Title: UTP

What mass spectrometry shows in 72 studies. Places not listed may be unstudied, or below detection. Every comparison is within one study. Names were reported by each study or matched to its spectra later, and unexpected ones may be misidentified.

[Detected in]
• blood (Homo sapiens) | 7 studies
• bone marrow-derived macrophages (Mus musculus) | 4 studies
• cultured cells (Schizosaccharomyces pombe) | 4 studies
• cultured cells (Staphylococcus aureus) | 4 studies
• blood plasma (Homo sapiens) | 3 studies
• red blood cells (Homo sapiens) | 3 studies
• cultured cells (Escherichia coli) | 2 studies
• MDA-MB-231 cells (Homo sapiens) | 2 studies
• bone marrow-derived dendritic cells (Mus musculus) | 2 studies
• skin (Ahaetulla prasina) | 1 study
• embryo (Anopheles gambiae) | 1 study
• brain (Bombus terrestris) | 1 study
• cultured cells (Candida albicans) | 1 study
• cultured cells (Comamonas testosteroni) | 1 study
• visceral mass (Corbicula fluminea) | 1 study
• embryo (Danio rerio) | 1 study
• biofilm (Enterococcus faecalis) | 1 study
• HCCLM3 cells (Homo sapiens) | 1 study
• HAP1 cells (Homo sapiens) | 1 study
• brain organoids (Homo sapiens) | 1 study
• H1792 cells (Homo sapiens) | 1 study
• HK-2 cells (Homo sapiens) | 1 study
• U2OS cells (Homo sapiens) | 1 study
• SK-OV-3 cells (Homo sapiens) | 1 study
• A549 cells (Homo sapiens) | 1 study
• A549 cells (Homo sapiens with Alphainfluenzavirus influenzae) | 1 study
• iPSC-derived neurons (Homo sapiens) | 1 study
• B cells (Homo sapiens with Human gammaherpesvirus 4) | 1 study
• HEK293T cells (Homo sapiens) | 1 study
• patient-derived xenograft tumor (Homo sapiens with Mus musculus) | 1 study
• breast tumor (Homo sapiens) | 1 study
• MIA PaCa-2 cells (Homo sapiens) | 1 study
• SCC13 cells (Homo sapiens) | 1 study
• ciPTEC-14.4 cells (Homo sapiens) | 1 study
• small cell lung cancer cells (Homo sapiens) | 1 study
• Lu-139 xenograft tumor (Homo sapiens with Mus musculus) | 1 study
• xenograft tumor (Homo sapiens with Mus musculus) | 1 study
• glioblastoma xenograft (Homo sapiens with Mus musculus) | 1 study
• ascending aorta (Homo sapiens) | 1 study
• OVCAR-8 cells (Homo sapiens) | 1 study
• 786-O cells (Homo sapiens) | 1 study
• pancreas (Homo sapiens) | 1 study
• Panc 10.05 cells (Homo sapiens) | 1 study
• HepG2 cells (Homo sapiens) | 1 study
• cultured cells (Komagataella phaffii) | 1 study
• brown adipocytes (Mus musculus) | 1 study
• blood (Mus musculus) | 1 study
• dorsal skin (Mus musculus) | 1 study
• liver (Mus musculus) | 1 study
• C2C12 cells (Mus musculus) | 1 study
• RAW264.7 cells (Mus musculus) | 1 study
• 4T1 tumor (Mus musculus) | 1 study
• gastrocnemius muscle (Mus musculus) | 1 study
• lens (Mus musculus) | 1 study
• lens fiber cells (Mus musculus) | 1 study
• quadriceps muscle (Mus musculus) | 1 study
• embryonic fibroblasts (Mus musculus) | 1 study
• macrophages (Mus musculus) | 1 study
• longissimus dorsi muscle (Ovis aries) | 1 study
• INS-1 cells (Rattus norvegicus) | 1 study
• liver (Rattus norvegicus) | 1 study
• NRK-49F cells (Rattus norvegicus) | 1 study
• cultured cells (Saccharomyces cerevisiae) | 1 study
• cultured cells (Salmonella enterica) | 1 study
• leaf (Solanum habrochaites) | 1 study
• glandular trichome (Solanum habrochaites) | 1 study
• leaf (Solanum lycopersicum) | 1 study
• glandular trichome (Solanum lycopersicum) | 1 study
• cultured cells (Streptococcus pneumoniae) | 1 study
• cultured cells (Yarrowia lipolytica) | 1 study

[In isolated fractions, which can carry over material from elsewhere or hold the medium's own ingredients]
• red blood cells, erythrocytes (Homo sapiens) | 1 study

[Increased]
• LPS (6 h) vs unstimulated, in bone marrow-derived macrophages from male C57BL/6 mice, differentiated with L929-conditioned medium: 3.2x (n=4)
• 0.08% glucose vs 2% glucose, in Schizosaccharomyces pombe 972 h- cells grown in EMM2 minimal medium: 1.9x (n=3)
• 30 min nitrogen starvation vs before starvation, in wild-type Schizosaccharomyces pombe 972 h- cells grown in EMM2 medium: 2.1x (n=3)
• 60 min nitrogen starvation vs before starvation, in wild-type Schizosaccharomyces pombe 972 h- cells grown in EMM2 medium: 2.7x (n=3)
• methylation-defective PKM2 (3RK) vs wild-type PKM2, both re-expressed in PKM2 knockout cells, in human MCF-7 breast cancer cells: 2.5x (n=4)

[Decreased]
• thoracic aortic aneurysm vs non-diseased aorta, in surgically resected human ascending aorta tissue: 5.4x (n=21)
• elderly vs young adults, in blood plasma from human donors: 2.4x (n=15)
• creatine supplementation vs none, both LPS-stimulated in dialyzed-serum medium, in LPS-stimulated bone marrow-derived dendritic cells of mice: 1.8x (n=3)
• 0% glucose (fasting) vs 2% glucose, in Schizosaccharomyces pombe 972 h- cells grown in EMM2 minimal medium: 680x (n=3)
• manganese stress vs untreated, in Streptococcus pneumoniae D39 cells grown in chemically defined medium: 1.7x (n=6)
• zinc stress vs untreated, in Streptococcus pneumoniae D39 cells grown in chemically defined medium: 2.8x (n=6)
• stationary phase (1 d) vs exponential phase, on glucose, in Escherichia coli K-12 cells grown in shake flasks: 1.7x (n=3)
• stationary phase (3 d) vs exponential phase, on glucose, in Escherichia coli K-12 cells grown in shake flasks: 11x (n=3)
• Pkm2 knockout (4-hydroxytamoxifen-induced Cre-ER) vs wild type, in immortalized mouse embryonic fibroblasts (Pkm2 floxed, Cre-ER): 2.5x (n=4)
• niacin-free diet vs normal diet, both with GNE-617, in subcutaneous xenograft tumors of human Lu-139 small cell lung cancer cells in NOG mice: 61x (n=4)
• GNE-617 vs untreated, both on niacin-free diet, in subcutaneous xenograft tumors of human Lu-139 small cell lung cancer cells in NOG mice: 110x (n=4)
• NAMPT inhibitor FK866 (48 h) vs untreated, in human small cell lung cancer cell lines (87-5, NCI-H209, Lu-139, MS-1): 13x (n=4)
• atovaquone (2.5 h) vs DMSO, in magnet-purified trophozoite-stage Plasmodium falciparum 3D7-infected human red blood cells: 1.6x (n=11)
• NITD246 vs DMSO, 120 min, in magnet-purified trophozoite-stage Plasmodium falciparum 3D7-infected human red blood cells: 1.9x (n=5)
• GNE-617 (collected day 5) vs no inhibitor, both on niacin-free diet, in Lu-139 small cell lung carcinoma xenograft tumours grown subcutaneously in NOG mice: 3.6x (n=5)
• GNE-617 (collected day 7) vs no inhibitor, both on niacin-free diet, in Lu-139 small cell lung carcinoma xenograft tumours grown subcutaneously in NOG mice: 50x (n=5)

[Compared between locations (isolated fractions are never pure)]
• plasma vs whole blood, in Homo sapiens: 4.8x lower (n=4)
• red blood cell fraction vs plasma, in Homo sapiens: 3.8x higher (n=4)